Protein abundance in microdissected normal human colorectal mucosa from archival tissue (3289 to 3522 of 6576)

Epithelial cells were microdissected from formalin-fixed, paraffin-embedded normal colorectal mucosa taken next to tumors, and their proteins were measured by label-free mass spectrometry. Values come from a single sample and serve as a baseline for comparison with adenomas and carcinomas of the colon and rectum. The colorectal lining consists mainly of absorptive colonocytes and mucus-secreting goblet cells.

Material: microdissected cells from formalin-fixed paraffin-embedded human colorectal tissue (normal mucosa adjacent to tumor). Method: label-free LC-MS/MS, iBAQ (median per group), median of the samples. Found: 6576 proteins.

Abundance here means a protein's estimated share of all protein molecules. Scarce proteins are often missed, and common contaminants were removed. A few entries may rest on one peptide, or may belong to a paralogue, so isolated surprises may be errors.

rank	symbol	accession	protein_name	share (ppm)
3289	DBN1	Q16643	Drebrin	8.9
3290	STAG1	Q8WVM7	Cohesin subunit SA-1	8.9
3291	PLEKHO2	Q8TD55	Pleckstrin homology domain-containing family O member 2	8.9
3292	HSPA14	Q0VDF9	Heat shock 70 kDa protein 14	8.9
3293	EIF2B2	P49770	Translation initiation factor eIF2B subunit beta	8.9
3294	TBRG4	Q969Z0	FAST kinase domain-containing protein 4	8.9
3295	GLS	O94925	Glutaminase kidney isoform, mitochondrial	8.9
3296	SGSM3	Q96HU1	Small G protein signaling modulator 3	8.9
3297	SNX18	Q96RF0	Sorting nexin-18	8.9
3298	COX15	Q7KZN9	Heme A synthase COX15	8.9
3299	REPS1	Q96D71	RalBP1-associated Eps domain-containing protein 1	8.9
3300	ARL5A	Q9Y689	ADP-ribosylation factor-like protein 5A	8.9
3301	NAAA	Q02083	N-acylethanolamine-hydrolyzing acid amidase	8.9
3302	VAC14	Q08AM6	Protein VAC14 homolog	8.9
3303	TXNRD2	Q9NNW7	Thioredoxin reductase 2, mitochondrial	8.9
3304	H2BC13	Q99880	Histone H2B type 1-L	8.9
3305	CCDC93	Q567U6	Coiled-coil domain-containing protein 93	8.8
3306	SNX30	Q5VWJ9	Sorting nexin-30	8.8
3307	SMPDL3B	Q92485	Acid sphingomyelinase-like phosphodiesterase 3b	8.8
3308	EXD2	Q9NVH0	Exonuclease 3'-5' domain-containing protein 2	8.8
3309	PAAF1	Q9BRP4	Proteasomal ATPase-associated factor 1	8.8
3310	KDSR	Q06136	3-ketodihydrosphingosine reductase	8.8
3311	NAT10	Q9H0A0	RNA cytidine acetyltransferase	8.7
3312	PSMG3	Q9BT73	Proteasome assembly chaperone 3	8.7
3313	YPEL5	P62699	Protein yippee-like 5	8.7
3314	NCKAP1L	P55160	Nck-associated protein 1-like	8.7
3315	ADO	Q96SZ5	2-aminoethanethiol dioxygenase	8.7
3316	RBM10	P98175	RNA-binding protein 10	8.7
3317	YTHDF1	Q9BYJ9	YTH domain-containing family protein 1	8.7
3318	ISG15	P05161	Ubiquitin-like protein ISG15	8.6
3319	IGSF8	Q969P0	Immunoglobulin superfamily member 8	8.6
3320	ARMH3	Q5T2E6	Armadillo-like helical domain-containing protein 3	8.6
3321	SUOX	P51687	Sulfite oxidase, mitochondrial	8.6
3322	LRRFIP2	Q9Y608	Leucine-rich repeat flightless-interacting protein 2	8.6
3323	MRPL35	Q9NZE8	Large ribosomal subunit protein bL35m	8.6
3324	LDAH	Q9H6V9	Lipid droplet-associated hydrolase	8.6
3325	CHCHD7	Q9BUK0	Coiled-coil-helix-coiled-coil-helix domain-containing protein 7	8.5
3326	PEX14	O75381	Peroxisomal membrane protein PEX14	8.5
3327	CYB5R2	Q6BCY4	NADH-cytochrome b5 reductase 2	8.5
3328	MRPL32	Q9BYC8	Large ribosomal subunit protein bL32m	8.5
3329	ALG11	Q2TAA5	GDP-Man:Man(3)GlcNAc(2)-PP-Dol alpha-1,2-mannosyltransferase	8.5
3330	PRR15L	Q9BU68	Proline-rich protein 15-like protein	8.5
3331	NCAM1	P13591	Neural cell adhesion molecule 1	8.5
3332	CHLSN	Q9BRJ6	Protein cholesin	8.5
3333	AIDA	Q96BJ3	Axin interactor, dorsalization-associated protein	8.5
3334	ROCK1	Q13464	Rho-associated protein kinase 1	8.5
3335	RAVER1	ENSG00000161847		8.5
3336	ILVBL	A1L0T0	2-hydroxyacyl-CoA lyase 2	8.5
3337	ZFYVE21	Q9BQ24	Zinc finger FYVE domain-containing protein 21	8.5
3338	GPR15LG	Q6UWK7	Protein GPR15LG	8.5
3339	VPS13C	Q709C8	Intermembrane lipid transfer protein VPS13C	8.5
3340	HNF4A	P41235	Hepatocyte nuclear factor 4-alpha	8.5
3341	HDAC1	Q13547	Histone deacetylase 1	8.4
3342	DHRS3	O75911	Short-chain dehydrogenase/reductase 3	8.4
3343	OPTN	Q96CV9	Optineurin	8.4
3344	SLC4A1	P02730	Band 3 anion transport protein	8.4
3345	AGFG1	P52594	Arf-GAP domain and FG repeat-containing protein 1	8.4
3346	NUP107	P57740	Nuclear pore complex protein Nup107	8.4
3347	LPXN	O60711	Leupaxin	8.4
3348	ATP6V1D	Q9Y5K8	V-type proton ATPase subunit D	8.4
3349	STBD1	O95210	Starch-binding domain-containing protein 1	8.4
3350	SMAP2	Q8WU79	Stromal membrane-associated protein 2	8.4
3351	DDA1	Q9BW61	DET1- and DDB1-associated protein 1	8.4
3352	ATP2C1	P98194	Calcium-transporting ATPase type 2C member 1	8.4
3353	LMCD1	Q9NZU5	LIM and cysteine-rich domains protein 1	8.4
3354	PSME3IP1	Q9GZU8	PSME3-interacting protein	8.4
3355	NNMT	P40261	Nicotinamide N-methyltransferase	8.3
3356	AGTRAP	Q6RW13	Type-1 angiotensin II receptor-associated protein	8.3
3357	CSTF3	Q12996	Cleavage stimulation factor subunit 3	8.3
3358	QPRT	Q15274	Nicotinate-nucleotide pyrophosphorylase [carboxylating]	8.3
3359	SMARCD2	Q92925	SWI/SNF-related matrix-associated actin-dependent regulator of chromatin subfamily D member 2	8.3
3360	NIBAN1	Q9BZQ8	Protein Niban 1	8.3
3361	SHC1	P29353	SHC-transforming protein 1	8.3
3362	SEH1L	Q96EE3	Nucleoporin SEH1	8.3
3363	MINK1	Q8N4C8	Misshapen-like kinase 1	8.3
3364	HNRNPLL	Q8WVV9	Heterogeneous nuclear ribonucleoprotein L-like	8.3
3365	SRSF5	Q13243	Serine/arginine-rich splicing factor 5	8.3
3366	BAG5	Q9UL15	BAG family molecular chaperone regulator 5	8.3
3367	MYADM	Q96S97	Myeloid-associated differentiation marker	8.3
3368	TOMM34	Q15785	Mitochondrial import receptor subunit TOM34	8.3
3369	SAMD13	Q5VXD3	Sterile alpha motif domain-containing protein 13	8.3
3370	TOM1L2	Q6ZVM7	TOM1-like protein 2	8.3
3371	SMARCA4	P51532	SWI/SNF-related matrix-associated actin-dependent regulator of chromatin subfamily A member 4	8.3
3372	DOCK2	Q92608	Dedicator of cytokinesis protein 2	8.2
3373	TMEM63A	O94886	Mechanosensitive cation channel TMEM63A	8.2
3374	B3GNT7	Q8NFL0	UDP-GlcNAc:betaGal beta-1,3-N-acetylglucosaminyltransferase 7	8.2
3375	MRPL55	Q7Z7F7	Large ribosomal subunit protein mL55	8.2
3376	ARFGEF2	Q9Y6D5	Brefeldin A-inhibited guanine nucleotide-exchange protein 2	8.2
3377	ANKMY2	Q8IV38	Ankyrin repeat and MYND domain-containing protein 2	8.2
3378	IAH1	Q2TAA2	Isoamyl acetate-hydrolyzing esterase 1 homolog	8.2
3379	SPATA20	Q8TB22	Spermatogenesis-associated protein 20	8.2
3380	RINT1	Q6NUQ1	RAD50-interacting protein 1	8.2
3381	TMEM50A	O95807	Transmembrane protein 50A	8.2
3382	OCRL	Q01968	Inositol polyphosphate 5-phosphatase OCRL	8.2
3383	SLC4A4	Q9Y6R1	Electrogenic sodium bicarbonate cotransporter 1	8.2
3384	MPO	P05164	Myeloperoxidase	8.1
3385	GTPBP4	Q9BZE4	GTP-binding protein 4	8.1
3386	CDK6	Q00534	Cyclin-dependent kinase 6	8.1
3387	SEC22A	Q96IW7	Vesicle-trafficking protein SEC22a	8.1
3388	CCDC22	O60826	Coiled-coil domain-containing protein 22	8.1
3389	SMAD4	Q13485	Mothers against decapentaplegic homolog 4	8.1
3390	NUP54	Q7Z3B4	Nucleoporin p54	8.1
3391	MOB4	Q9Y3A3	MOB-like protein phocein	8.1
3392	IRF3	Q14653	Interferon regulatory factor 3	8.1
3393	RIC8A	Q9NPQ8	Chaperone Ric-8A	8
3394	CCDC86	Q9H6F5	Coiled-coil domain-containing protein 86	8
3395	SLC2A13	Q96QE2	Proton myo-inositol cotransporter	8
3396	TMEM134	Q9H6X4	Transmembrane protein 134	8
3397	USP9X	Q93008	Ubiquitin carboxyl-terminal hydrolase 9X	8
3398	TRAM1	Q15629	Translocating chain-associated membrane protein 1	8
3399	TMEM33	P57088	Transmembrane protein 33	8
3400	TPD52L1	Q16890	Tumor protein D53	8
3401	MPZ	P25189	Myelin protein P0	8
3402	CDKN1B	P46527	Cyclin-dependent kinase inhibitor 1B	8
3403	STX6	O43752	Syntaxin-6	8
3404	TSC22D1	Q15714	TSC22 domain family protein 1	8
3405	ABCB10	Q9NRK6	ATP-binding cassette sub-family B member 10, mitochondrial	7.9
3406	LCLAT1	Q6UWP7	Lysocardiolipin acyltransferase 1	7.9
3407	GABARAPL1	Q9H0R8	Gamma-aminobutyric acid receptor-associated protein-like 1	7.9
3408	KCNAB2	Q13303	Voltage-gated potassium channel subunit beta-2	7.9
3409	CTDSP1	Q9GZU7	Carboxy-terminal domain RNA polymerase II polypeptide A small phosphatase 1	7.9
3410	MOGAT2	Q3SYC2	2-acylglycerol O-acyltransferase 2	7.9
3411	AKAP8	O43823	A-kinase anchor protein 8	7.9
3412	CD163L1	Q9NR16	Scavenger receptor cysteine-rich type 1 protein M160	7.9
3413	TERF2IP	Q9NYB0	Telomeric repeat-binding factor 2-interacting protein 1	7.9
3414	RPL7L1	Q6DKI1	Ribosomal protein uL30-like	7.9
3415	GHDC	Q8N2G8	GH3 domain-containing protein	7.9
3416	PNKD	Q8N490	Probable thioesterase PNKD	7.9
3417	ABRAXAS2	Q15018	BRISC complex subunit Abraxas 2	7.9
3418	DIS3	Q9Y2L1	Exosome complex exonuclease RRP44	7.8
3419	PDLIM2	Q96JY6	PDZ and LIM domain protein 2	7.8
3420	NUDCD3	Q8IVD9	NudC domain-containing protein 3	7.8
3421	CELF1	Q92879	CUGBP Elav-like family member 1	7.8
3422	MOV10	Q9HCE1	Helicase MOV-10	7.8
3423	DDX18	Q9NVP1	ATP-dependent RNA helicase DDX18	7.8
3424	IRAK4	Q9NWZ3	Interleukin-1 receptor-associated kinase 4	7.8
3425	CNOT2	Q9NZN8	CCR4-NOT transcription complex subunit 2	7.8
3426	TSPAN7	P41732	Tetraspanin-7	7.8
3427	TMEM128	Q5BJH2	Transmembrane protein 128	7.8
3428	ALDH1A3	P47895	Retinaldehyde dehydrogenase 3	7.7
3429	HERPUD1	Q15011	Homocysteine-responsive endoplasmic reticulum-resident ubiquitin-like domain member 1 protein	7.7
3430	PAFAH2	Q99487	Platelet-activating factor acetylhydrolase 2, cytoplasmic	7.7
3431	PRRC2C	Q9Y520	Protein PRRC2C	7.7
3432	SEC16A	O15027	Protein transport protein Sec16A	7.7
3433	PLXNA2	O75051	Plexin-A2	7.7
3434	YAP1	P46937	Transcriptional coactivator YAP1	7.7
3435	CAV2	P51636	Caveolin-2	7.7
3436	SLC25A40	Q8TBP6	Mitochondrial glutathione transporter SLC25A40	7.7
3437	AKAP8L	Q9ULX6	A-kinase anchor protein 8-like	7.7
3438	SCFD2	Q8WU76	Sec1 family domain-containing protein 2	7.7
3439	MAGED2	Q9UNF1	Melanoma-associated antigen D2	7.7
3440	FGD4	Q96M96	FYVE, RhoGEF and PH domain-containing protein 4	7.7
3441	RPF2	Q9H7B2	Ribosome production factor 2 homolog	7.7
3442	PNKP	Q96T60	Bifunctional polynucleotide phosphatase/kinase	7.7
3443	RIPK1	Q13546	Receptor-interacting serine/threonine-protein kinase 1	7.7
3444	LSM12	Q3MHD2	Protein LSM12	7.7
3445	EXOC5	O00471	Exocyst complex component 5	7.6
3446	PRUNE1	Q86TP1	Exopolyphosphatase PRUNE1	7.6
3447	NXF1	Q9UBU9	Nuclear RNA export factor 1	7.6
3448	STX3	Q13277	Syntaxin-3	7.6
3449	QRSL1	Q9H0R6	Glutamyl-tRNA(Gln) amidotransferase subunit A, mitochondrial	7.6
3450	STAM	Q92783	Signal transducing adapter molecule 1	7.6
3451	DNAAF10	Q96MX6	Dynein axonemal assembly factor 10	7.6
3452	ASH2L	Q9UBL3	Set1/Ash2 histone methyltransferase complex subunit ASH2	7.5
3453	FARP2	O94887	FERM, ARHGEF and pleckstrin domain-containing protein 2	7.5
3454	CHRAC1	Q9NRG0	Chromatin accessibility complex protein 1	7.5
3455	TPR	P12270	Nucleoprotein TPR	7.5
3456	DPYD	Q12882	Dihydropyrimidine dehydrogenase [NADP(+)]	7.5
3457	VMP1	Q96GC9	Vacuole membrane protein 1	7.5
3458	IK	Q13123	Protein Red	7.5
3459	KLF5	Q13887	Krueppel-like factor 5	7.5
3460	MTMR1	Q13613	Phosphatidylinositol-3-phosphate phosphatase MTMR1	7.5
3461	D2HGDH	Q8N465	D-2-hydroxyglutarate dehydrogenase, mitochondrial	7.4
3462	C8G	P07360	Complement component C8 gamma chain	7.4
3463	GOPC	Q9HD26	Golgi-associated PDZ and coiled-coil motif-containing protein	7.4
3464	RBM42	Q9BTD8	RNA-binding protein 42	7.4
3465	NCSTN	Q92542	Nicastrin	7.4
3466	RCOR1	Q9UKL0	REST corepressor 1	7.4
3467	WRNIP1	Q96S55	ATPase WRNIP1	7.4
3468	SLC35F6	Q8N357	Solute carrier family 35 member F6	7.4
3469	ARHGAP44	Q17R89	Rho GTPase-activating protein 44	7.4
3470	SMU1	Q2TAY7	WD40 repeat-containing protein SMU1	7.4
3471	RHOB	P62745	Rho-related GTP-binding protein RhoB	7.4
3472	EXOC2	Q96KP1	Exocyst complex component 2	7.4
3473	F9	P00740	Coagulation factor IX	7.4
3474	TPPP	O94811	Tubulin polymerization-promoting protein	7.4
3475	SNX8	Q9Y5X2	Sorting nexin-8	7.4
3476	FDX1	P10109	Adrenodoxin, mitochondrial	7.4
3477	PDXP	Q96GD0	Chronophin	7.4
3478	RNASEH2C	Q8TDP1	Ribonuclease H2 subunit C	7.4
3479	OSBPL9	Q96SU4	Oxysterol-binding protein-related protein 9	7.4
3480	GPAA1	O43292	GPI-anchor transamidase component GPAA1	7.3
3481	SYVN1	Q86TM6	E3 ubiquitin-protein ligase synoviolin	7.3
3482	SLTM	Q9NWH9	SAFB-like transcription modulator	7.3
3483	MTIF2	P46199	Translation initiation factor IF-2, mitochondrial	7.3
3484	OXNAD1	Q96HP4	Oxidoreductase NAD-binding domain-containing protein 1	7.3
3485	OTULIN	Q96BN8	Ubiquitin thioesterase otulin	7.3
3486	GZMK	P49863	Granzyme K	7.3
3487	CHURC1	Q8WUH1	Protein Churchill	7.3
3488	LDLRAP1	Q5SW96	Low density lipoprotein receptor adapter protein 1	7.3
3489	C17orf75	Q9HAS0	Protein Njmu-R1	7.2
3490	GBF1	Q92538	Golgi-specific brefeldin A-resistance guanine nucleotide exchange factor 1	7.2
3491	UCK2	Q9BZX2	Uridine-cytidine kinase 2	7.2
3492	UBE4A	Q14139	Ubiquitin conjugation factor E4 A	7.2
3493	ATG4B	Q9Y4P1	Cysteine protease ATG4B	7.2
3494	ACOT8	O14734	Acyl-coenzyme A thioesterase 8	7.2
3495	TRAPPC6B	Q86SZ2	Trafficking protein particle complex subunit 6B	7.2
3496	PPIE	Q9UNP9	Peptidyl-prolyl cis-trans isomerase E	7.2
3497	ARHGAP26	Q9UNA1	Rho GTPase-activating protein 26	7.2
3498	CSRP2	Q16527	Cysteine and glycine-rich protein 2	7.2
3499	LRG1	P02750	Leucine-rich alpha-2-glycoprotein	7.2
3500	HDAC6	Q9UBN7	Protein deacetylase HDAC6	7.2
3501	AKAP12	Q02952	A-kinase anchor protein 12	7.2
3502	RPRD1A	Q96P16	Regulation of nuclear pre-mRNA domain-containing protein 1A	7.2
3503	DNAJC1	Q96KC8	DnaJ homolog subfamily C member 1	7.2
3504	LARP7	Q4G0J3	La-related protein 7	7.2
3505	GGPS1	O95749	Geranylgeranyl pyrophosphate synthase	7.2
3506	CDH13	P55290	Cadherin-13	7.2
3507	H2AC6	Q93077	Histone H2A type 1-C	7.2
3508	PNN	Q9H307	Pinin	7.1
3509	ACBD5	Q5T8D3	Acyl-CoA-binding domain-containing protein 5	7.1
3510	FMR1	Q06787	Fragile X messenger ribonucleoprotein 1	7.1
3511	CKM	P06732	Creatine kinase M-type	7.1
3512	NUP205	Q92621	Nuclear pore complex protein Nup205	7.1
3513	TNS3	Q68CZ2	Tensin-3	7.1
3514	TIMM10B	Q9Y5J6	Mitochondrial import inner membrane translocase subunit Tim10 B	7.1
3515	U2SURP	O15042	U2 snRNP-associated SURP motif-containing protein	7.1
3516	RTF2	Q9BY42	Replication termination factor 2	7.1
3517	UBIAD1	Q9Y5Z9	UbiA prenyltransferase domain-containing protein 1	7.1
3518	PPP1R9B	Q96SB3	Neurabin-2	7.1
3519	SCGB2A1	O75556	Mammaglobin-B	7.1
3520	C1orf21	Q9H246	Uncharacterized protein C1orf21	7.1
3521	GET4	Q7L5D6	Golgi to ER traffic protein 4 homolog	7.1
3522	ATP9A	O75110	Probable phospholipid-transporting ATPase IIA	7.1